# Hydroxyphenylpyruvic acid

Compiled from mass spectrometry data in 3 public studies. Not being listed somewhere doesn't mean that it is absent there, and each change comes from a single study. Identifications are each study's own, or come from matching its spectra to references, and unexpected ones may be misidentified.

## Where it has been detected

SCC13 cells (Homo sapiens)	1 study
ascending aorta (Homo sapiens)	1 study
liver (Mus musculus)	1 study